TG 18:1_38:6

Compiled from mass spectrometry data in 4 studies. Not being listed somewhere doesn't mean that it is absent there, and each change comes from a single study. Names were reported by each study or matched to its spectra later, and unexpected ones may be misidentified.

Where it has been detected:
• blood serum (Homo sapiens) — 1 study
• blood plasma (Homo sapiens) — 1 study
• breast cancer cell lines (Homo sapiens) — 1 study
• EO771 cells (Mus musculus) — 1 study

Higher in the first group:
• mouse EO771 breast cancer cells; palmitoleic acid (5 µM, 2 days) vs DMSO: 11-fold (n=3)